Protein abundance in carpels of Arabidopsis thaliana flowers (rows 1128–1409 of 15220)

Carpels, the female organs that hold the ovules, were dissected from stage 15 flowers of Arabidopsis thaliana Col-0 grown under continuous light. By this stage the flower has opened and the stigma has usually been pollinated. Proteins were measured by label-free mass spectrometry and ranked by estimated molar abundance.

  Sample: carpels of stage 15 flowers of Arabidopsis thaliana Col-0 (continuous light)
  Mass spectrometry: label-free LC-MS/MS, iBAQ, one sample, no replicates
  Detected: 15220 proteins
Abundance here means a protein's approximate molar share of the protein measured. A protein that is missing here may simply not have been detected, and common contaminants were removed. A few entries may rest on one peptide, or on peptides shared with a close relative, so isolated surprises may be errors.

  petD, Cytochrome b6-f complex subunit 4; 180 ppm
  At4g37210, Tetratricopeptide SHNi-TPR domain-containing protein; 180 ppm
  APS1, ATP sulfurylase 1, chloroplastic; 180 ppm
  FYPP3, Phytochrome-associated serine/threonine-protein phosphatase 3; 180 ppm
  AT5G25757; 180 ppm
  NAA15, N-terminal acetyltransferase A complex auxiliary subunit NAA15; 180 ppm
  TIF4A-2, Eukaryotic initiation factor 4A-2; 180 ppm
  At3g07680, Transmembrane emp24 domain-containing protein p24beta2; 180 ppm
  GRF1, 14-3-3-like protein GF14 chi; 180 ppm
  RAE1, Protein RAE1; 180 ppm
  At4g39480, Alkane hydroxylase MAH1-like; 180 ppm
  At3g55430, glucan endo-1,3-beta-D-glucosidase; 180 ppm
  RABG3F, Ras-related protein RABG3f; 180 ppm
  GRF2, 14-3-3-like protein GF14 omega; 180 ppm
  ASP5, Aspartate aminotransferase, chloroplastic; 180 ppm
  At3g57890, TBCC domain-containing protein 1; 180 ppm
  PFP-ALPHA1, Pyrophosphate--fructose 6-phosphate 1-phosphotransferase subunit alpha 1; 180 ppm
  GLC, Acyltransferase GLAUCE; 180 ppm
  ESM1, GDSL esterase/lipase ESM1; 180 ppm
  EMB1027, Arginine--tRNA ligase, chloroplastic/mitochondrial; 180 ppm
  GIF2, GRF1-interacting factor 2; 180 ppm
  At1g66430, Probable fructokinase-6, chloroplastic; 180 ppm
  PHS2, Alpha-glucan phosphorylase 2, cytosolic; 180 ppm
  At3g13560, Glucan endo-1,3-beta-glucosidase 4; 180 ppm
  CSP2, Cold shock protein 2; 180 ppm
  AT4G09467; 180 ppm
  DHAR2, Glutathione S-transferase DHAR2; 180 ppm
  At1g60420, Probable nucleoredoxin 1; 180 ppm
  At2g39960, Signal peptidase complex subunit 2; 180 ppm
  DHAD, Dihydroxy-acid dehydratase, chloroplastic; 180 ppm
  CLPP5, ATP-dependent Clp protease proteolytic subunit 5, chloroplastic; 180 ppm
  PER34, Peroxidase 34; 180 ppm
  RPN7, 26S proteasome non-ATPase regulatory subunit 6 homolog; 180 ppm
  BCAT3, Branched-chain-amino-acid aminotransferase 3, chloroplastic; 180 ppm
  VHA-H, V-type proton ATPase subunit H; 180 ppm
  At3g13860, Chaperonin CPN60-like 2, mitochondrial; 180 ppm
  At3g12800, Peroxisomal 2,4-dienoyl-CoA reductase [(3E)-enoyl-CoA-producing]; 170 ppm
  At4g10320, Isoleucine--tRNA ligase, cytoplasmic; 170 ppm
  ACR12, ACT domain-containing protein ACR12; 170 ppm
  DHS2, Phospho-2-dehydro-3-deoxyheptonate aldolase 2, chloroplastic; 170 ppm
  ABCE2, ABC transporter E family member 2; 170 ppm
  AL4, PHD finger protein ALFIN-LIKE 4; 170 ppm
  CYCLASE3, Cyclase-like protein 3; 170 ppm
  At1g26550, Peptidyl-prolyl cis-trans isomerase; 170 ppm
  FBA6, Fructose-bisphosphate aldolase 6, cytosolic; 170 ppm
  AT5G19290; 170 ppm
  VAMP721, Vesicle-associated membrane protein 721; 170 ppm
  PDCB3, PLASMODESMATA CALLOSE-BINDING PROTEIN 3; 170 ppm
  At2g33410, RRM domain-containing protein; 170 ppm
  At4g18030, Probable methyltransferase PMT14; 170 ppm
  ECR1, NEDD8-activating enzyme E1 catalytic subunit; 170 ppm
  NSP5, Thiohydroximate-O-sulfate sulfur/sulfate-lyase (nitrile-forming) NSP5; 170 ppm
  OASC, Cysteine synthase, mitochondrial; 170 ppm
  NRPB3, DNA-directed RNA polymerases II, IV and V subunit 3; 170 ppm
  At3g26450, Major latex protein, putative; 170 ppm
  ERD15, Protein EARLY RESPONSIVE TO DEHYDRATION 15; 170 ppm
  STR4, Rhodanese-like domain-containing protein 4, chloroplastic; 170 ppm
  SBP1, Selenium-binding protein 1; 170 ppm
  At3g02760, Histidine--tRNA ligase, cytoplasmic; 170 ppm
  GGP1, Gamma-glutamyl peptidase 1; 170 ppm
  TMN1, Transmembrane 9 superfamily member 1; 170 ppm
  DRP1C, Phragmoplastin DRP1C; 170 ppm
  LTPG3, Non-specific lipid transfer protein GPI-anchored 3; 170 ppm
  APT1, Adenine phosphoribosyltransferase 1, chloroplastic; 170 ppm
  RPT5A, 26S proteasome regulatory subunit 6A homolog A; 170 ppm
  TPP2, Tripeptidyl-peptidase 2; 170 ppm
  PAP3, Probable plastid-lipid-associated protein 3, chloroplastic; 170 ppm
  PP2AA1, Serine/threonine-protein phosphatase 2A 65 kDa regulatory subunit A alpha isoform; 170 ppm
  B3GALT12, Probable beta-1,3-galactosyltransferase 12; 170 ppm
  RGGB, RGG repeats nuclear RNA binding protein B; 170 ppm
  PAI1, N-(5'-phosphoribosyl)anthranilate isomerase 1, chloroplastic; 170 ppm
  PXG3, Probable peroxygenase 3; 170 ppm
  At1g72550, Phenylalanine--tRNA ligase beta subunit, cytoplasmic; 170 ppm
  RPL24A, Large ribosomal subunit protein eL24z; 170 ppm
  At4g21580, Enoyl reductase (ER) domain-containing protein; 170 ppm
  HPR, Glycerate dehydrogenase HPR, peroxisomal; 170 ppm
  BRR2A, DExH-box ATP-dependent RNA helicase DExH12; 170 ppm
  PHB6, Prohibitin-6, mitochondrial; 170 ppm
  At5g44620, AT5G44620 protein; 170 ppm
  RPL9D, Large ribosomal subunit protein uL6x; 170 ppm
  At3g28790, DUF1216 domain-containing protein; 170 ppm
  ABCF1, ABC transporter F family member 1; 170 ppm
  PDCB4, PLASMODESMATA CALLOSE-BINDING PROTEIN 4; 170 ppm
  SPP2, Probable sucrose-phosphatase 2; 170 ppm
  At5g39410, Probable mitochondrial saccharopine dehydrogenase-like oxidoreductase At5g39410; 170 ppm
  DJ1B, Protein DJ-1 homolog B; 170 ppm
  At5g10920, Argininosuccinate lyase, chloroplastic; 170 ppm
  NAD9, NADH dehydrogenase [ubiquinone] iron-sulfur protein 3; 170 ppm
  DXR, 1-deoxy-D-xylulose 5-phosphate reductoisomerase, chloroplastic; 170 ppm
  At2g40290, Eukaryotic translation initiation factor 2 subunit alpha homolog; 170 ppm
  FLA2, Fasciclin-like arabinogalactan protein 2; 170 ppm
  At3g63095, Tetratricopeptide repeat (TPR)-like superfamily protein; 170 ppm
  CCaP2, Cytosolic calcium-binding protein 2; 170 ppm
  At2g14880, DM2 domain-containing protein; 170 ppm
  RIN1, RuvB-like protein 1; 170 ppm
  MBF1B, Multiprotein-bridging factor 1b; 170 ppm
  At3g02200, Eukaryotic translation initiation factor 3 subunit M; 170 ppm
  CYP96A15, Alkane hydroxylase MAH1; 170 ppm
  HS1, Stress-response A/B barrel domain-containing protein HS1; 170 ppm
  MPC4, Mitochondrial pyruvate carrier 4; 170 ppm
  At3g20790, NAD(P)-binding Rossmann-fold superfamily protein; 170 ppm
  PROC1, Pyrroline-5-carboxylate reductase; 160 ppm
  CSN5A, COP9 signalosome complex subunit 5a; 160 ppm
  At5g66530, glucose-6-phosphate 1-epimerase; 160 ppm
  At1g76870, (thale cress) hypothetical protein; 160 ppm
  AKR4C10, Aldo-keto reductase family 4 member C10; 160 ppm
  ACC1, Acetyl-CoA carboxylase 1; 160 ppm
  CYFBP, Fructose-1,6-bisphosphatase, cytosolic; 160 ppm
  PIP2-1, Aquaporin PIP2-1; 160 ppm
  RPS15AD, Small ribosomal subunit protein uS8x; 160 ppm
  PAE7, Pectin acetylesterase 7; 160 ppm
  PMM, Phosphomannomutase; 160 ppm
  At4g24130, (thale cress) hypothetical protein; 160 ppm
  SKP1A, SKP1-like protein 1A; 160 ppm
  NTF2A, Nuclear transport factor 2A; 160 ppm
  RPL19B, Large ribosomal subunit protein eL19z; 160 ppm
  CYP19-2, Peptidyl-prolyl cis-trans isomerase CYP19-2; 160 ppm
  BCCP2, Biotin carboxyl carrier protein of acetyl-CoA carboxylase 2, chloroplastic; 160 ppm
  HIR1, Hypersensitive-induced response protein 1; 160 ppm
  PP2AA2, Serine/threonine-protein phosphatase 2A 65 kDa regulatory subunit A beta isoform; 160 ppm
  NAD-ME1, NAD-dependent malic enzyme 1, mitochondrial; 160 ppm
  At4g31360, Uncharacterized protein AT4g31360; 160 ppm
  PDIL5-2, Protein disulfide-isomerase 5-2; 160 ppm
  NADP-ME2, NADP-dependent malic enzyme 2; 160 ppm
  AATP1, ADP,ATP carrier protein 1, chloroplastic; 160 ppm
  FBA1, Fructose-bisphosphate aldolase 1, chloroplastic; 160 ppm
  HIR2, Hypersensitive-induced response protein 2; 160 ppm
  RPA2A, Replication protein A 32 kDa subunit A; 160 ppm
  SMT1, Cycloartenol-C-24-methyltransferase; 160 ppm
  RLK902, Probable inactive receptor kinase RLK902; 160 ppm
  SEC13A, Protein transport protein SEC13 homolog A; 160 ppm
  TSA1, Tryptophan synthase alpha chain, chloroplastic; 160 ppm
  At1g30880, Uncharacterized protein; 160 ppm
  SMD3B, Small nuclear ribonucleoprotein SmD3b; 160 ppm
  LHCA4, Chlorophyll a-b binding protein 4, chloroplastic; 160 ppm
  At1g12010, 1-aminocyclopropane-1-carboxylate oxidase 3; 160 ppm
  PFD2, Prefoldin subunit 2; 160 ppm
  ARAC5, Rac-like GTP-binding protein ARAC5; 160 ppm
  At5g10770, Aspartyl protease family protein At5g10770; 160 ppm
  ACX4, Acyl-coenzyme A oxidase 4, peroxisomal; 160 ppm
  CAP1, Cyclase-associated protein 1; 160 ppm
  UCH3, Ubiquitin carboxyl-terminal hydrolase 3; 160 ppm
  At3g12130, Zinc finger CCCH domain-containing protein 36; 160 ppm
  HEMC, Porphobilinogen deaminase, chloroplastic; 160 ppm
  BGLU44, Beta-glucosidase 44; 160 ppm
  PMD2, Peroxisomal and mitochondrial division factor 2; 160 ppm
  LACS9, Long chain acyl-CoA synthetase 9, chloroplastic; 160 ppm
  CER3, Very-long-chain aldehyde decarbonylase CER3; 160 ppm
  At5g47890, NADH dehydrogenase [ubiquinone] 1 alpha subcomplex subunit 2; 160 ppm
  PGI1, Glucose-6-phosphate isomerase 1, chloroplastic; 160 ppm
  LIR1, Light-regulated protein 1, chloroplastic; 160 ppm
  GPAT4, Glycerol-3-phosphate 2-O-acyltransferase 4; 160 ppm
  ACLA-3, ATP-citrate synthase alpha chain protein 3; 160 ppm
  FMT, Clustered mitochondria protein; 160 ppm
  JMJ30, Lysine-specific demethylase JMJ30; 160 ppm
  PGIC, Glucose-6-phosphate isomerase, cytosolic; 160 ppm
  GNAT8, GCN5-related N-acetyltransferase 8; 160 ppm
  UBP6, Ubiquitin carboxyl-terminal hydrolase 6; 160 ppm
  At5g20160, H/ACA ribonucleoprotein complex subunit 2; 160 ppm
  BETAB-AD, Beta-adaptin-like protein B; 160 ppm
  SGT1B, Protein SGT1 homolog B; 160 ppm
  LFNR2, Ferredoxin--NADP reductase, leaf isozyme 2, chloroplastic; 160 ppm
  RACK1B, Small ribosomal subunit protein RACK1y; 160 ppm
  At5g11560, ER membrane protein complex subunit 1; 160 ppm
  COX2, Cytochrome c oxidase subunit 2; 160 ppm
  PIP1-1, Aquaporin PIP1-1; 160 ppm
  SKU5, Monocopper oxidase-like protein SKU5; 160 ppm
  At3g59480, Probable fructokinase-4; 160 ppm
  RPS26C, Small ribosomal subunit protein eS26x; 160 ppm
  BXL7, Probable beta-D-xylosidase 7; 160 ppm
  RABF1, Ras-related protein RABF1; 150 ppm
  WIN1, Acetylornithine aminotransferase, chloroplastic/mitochondrial; 150 ppm
  LA1, La protein 1; 150 ppm
  rps15, Small ribosomal subunit protein uS15c; 150 ppm
  At1g47980, Desiccation-like protein; 150 ppm
  At5g46070, Uncharacterized protein At5g46070; 150 ppm
  RPS3C, Small ribosomal subunit protein uS3x; 150 ppm
  At1g24050, At1g24050/T23E23_11; 150 ppm
  PRA1B1, PRA1 family protein B1; 150 ppm
  rps5, Small ribosomal subunit protein uS5c; 150 ppm
  At1g73620, Pathogenesis-related thaumatin superfamily protein; 150 ppm
  PSRP5, Large ribosomal subunit protein cL37; 150 ppm
  AT3G52500; 150 ppm
  APS2, ATP sulfurylase 2; 150 ppm
  At1g51650, ATP synthase subunit epsilon, mitochondrial; 150 ppm
  PMDH1, Malate dehydrogenase 1, peroxisomal; 150 ppm
  At4g29120, Probable 3-hydroxyisobutyrate dehydrogenase-like 1, mitochondrial; 150 ppm
  NUDT3, Nudix hydrolase 3; 150 ppm
  BXL4, Beta-D-xylosidase 4; 150 ppm
  EMB2360, Glutathione reductase, chloroplastic; 150 ppm
  BSD2, Protein BUNDLE SHEATH DEFECTIVE 2, chloroplastic; 150 ppm
  PAL1, Phenylalanine ammonia-lyase 1; 150 ppm
  SHM2, Serine hydroxymethyltransferase 2, mitochondrial; 150 ppm
  HMGS, Hydroxymethylglutaryl-CoA synthase; 150 ppm
  AT3G47800; 150 ppm
  PSL4, Glucosidase 2 subunit beta; 150 ppm
  DJ1D, Protein DJ-1 homolog D; 150 ppm
  At1g76010, Uncharacterized protein At1g76010; 150 ppm
  Mge2, GrpE protein homolog 2, mitochondrial; 150 ppm
  NAP1;3, Nucleosome assembly protein 1;3; 150 ppm
  PME58, Probable pectinesterase/pectinesterase inhibitor 58; 150 ppm
  SCL30A, Serine/arginine-rich SC35-like splicing factor SCL30A; 150 ppm
  rps7-A, Small ribosomal subunit protein uS7cz/uS7cy; 150 ppm
  RPL10AB, Large ribosomal subunit protein uL1y; 150 ppm
  DDI1, Protein DNA-DAMAGE INDUCIBLE 1; 150 ppm
  At1g77670, At1g77670; 150 ppm
  TOM20-2, Mitochondrial import receptor subunit TOM20-2; 150 ppm
  RZ1A, Glycine-rich RNA-binding protein RZ1A; 150 ppm
  At4g05400, At4g05400; 150 ppm
  RPL10, Large ribosomal subunit protein uL10c; 150 ppm
  UEV1D, Ubiquitin-conjugating enzyme E2 variant 1D; 150 ppm
  GSH2, Glutathione synthetase, chloroplastic; 150 ppm
  AT1G03230; 150 ppm
  At5g61720, DUF1216 domain-containing protein; 150 ppm
  GLOX1, Aldehyde oxidase GLOX1; 150 ppm
  GRF3, 14-3-3-like protein GF14 psi; 150 ppm
  REM19, B3 domain-containing protein REM19; 150 ppm
  PRF4, Profilin-4; 150 ppm
  UBP14, Ubiquitin carboxyl-terminal hydrolase 14; 150 ppm
  At5g19580, Uncharacterized protein; 150 ppm
  At1g56190, Phosphoglycerate kinase 2, chloroplastic; 150 ppm
  U2B'', U2 small nuclear ribonucleoprotein B''; 150 ppm
  MSI2, WD-40 repeat-containing protein MSI2; 150 ppm
  DHS1, Phospho-2-dehydro-3-deoxyheptonate aldolase 1, chloroplastic; 150 ppm
  ECA1, Calcium-transporting ATPase 1, endoplasmic reticulum-type; 150 ppm
  PREP1, Presequence protease 1, chloroplastic/mitochondrial; 150 ppm
  EIF(ISO)4G1, Eukaryotic translation initiation factor isoform 4G-1; 150 ppm
  CYB, Transmembrane emp24 domain-containing protein p24delta4; 150 ppm
  At2g05830, Methylthioribose-1-phosphate isomerase; 150 ppm
  XK2, Xylulose kinase 2; 150 ppm
  TPLATE, Protein TPLATE; 150 ppm
  TMN3, Transmembrane 9 superfamily member 3; 150 ppm
  PRS5, Ribose-phosphate pyrophosphokinase 5, chloroplastic; 150 ppm
  EIF4E1, Eukaryotic translation initiation factor 4E-1; 150 ppm
  emb2734; 150 ppm
  At5g67490, Succinate dehydrogenase assembly factor 4, mitochondrial; 150 ppm
  PRP19A, Pre-mRNA-processing factor 19 homolog 1; 150 ppm
  At5g36230, ARM repeat superfamily protein; 150 ppm
  HMT-2, Homocysteine S-methyltransferase 2; 150 ppm
  RPP1B, Large ribosomal subunit protein P1z; 150 ppm
  TOC34, Translocase of chloroplast 34, chloroplastic; 150 ppm
  UGD3, UDP-glucose 6-dehydrogenase 3; 150 ppm
  At2g34250, AT2G34250 protein; 140 ppm
  SEC31B, Protein transport protein SEC31 homolog B; 140 ppm
  AT3G62840; 140 ppm
  EXL4, Protein EXORDIUM-like 4; 140 ppm
  IPMS2, 2-isopropylmalate synthase 2, chloroplastic; 140 ppm
  RPS29A, Small ribosomal subunit protein uS14z/uS14y/uS14x; 140 ppm
  SEC23F, Protein transport protein SEC23 F; 140 ppm
  TUBB1, Tubulin beta-1 chain; 140 ppm
  MTACP2, Acyl carrier protein 2, mitochondrial; 140 ppm
  SAL1, 3'(2'),5'-bisphosphate nucleotidase 1; 140 ppm
  At2g21620, (thale cress) hypothetical protein; 140 ppm
  UP3, Stress-response A/B barrel domain-containing protein UP3; 140 ppm
  ML3, MD-2-related lipid-recognition protein 3; 140 ppm
  GSTF10, Glutathione S-transferase F10; 140 ppm
  DRP1E, Phragmoplastin DRP1E; 140 ppm
  At1g14650, Probable splicing factor 3A subunit 1; 140 ppm
  At4g18596, Pollen-specific protein-like At4g18596; 140 ppm
  TS2, Threonine synthase 2, chloroplastic; 140 ppm
  ATPD, ATP synthase subunit delta, chloroplastic; 140 ppm
  AT5G54760; 140 ppm
  HP30-1, Chloroplastic import inner membrane translocase subunit HP30-1; 140 ppm
  KIN10, SNF1-related protein kinase catalytic subunit alpha KIN10; 140 ppm
  PRP8A, Pre-mRNA-processing-splicing factor 8A; 140 ppm
  GPX2, Probable glutathione peroxidase 2; 140 ppm
  HEMB1, Delta-aminolevulinic acid dehydratase 1, chloroplastic; 140 ppm
  CYP18-1, Peptidyl-prolyl cis-trans isomerase CYP18-1; 140 ppm
  PAP29, Probable inactive purple acid phosphatase 29; 140 ppm
  SCE1, SUMO-conjugating enzyme SCE1; 140 ppm
  RPP2B, Large ribosomal subunit protein P2y; 140 ppm
  At4g39280, Phenylalanine--tRNA ligase alpha subunit, cytoplasmic; 140 ppm
  TMN7, Transmembrane 9 superfamily member 7; 140 ppm
  SRP19, Signal recognition particle 19 kDa protein; 140 ppm
  PHB1, Prohibitin-1, mitochondrial; 140 ppm
  XTH9, Xyloglucan endotransglucosylase/hydrolase protein 9; 140 ppm
  At4g09890, At4g09890; 140 ppm
  LSM4, Sm-like protein LSM4; 140 ppm
  AT5G65760; 140 ppm
  At4g12340, AT4g12340/T4C9_180; 140 ppm
  CSN3, COP9 signalosome complex subunit 3; 140 ppm
  GDH1, Glutamate dehydrogenase 1; 140 ppm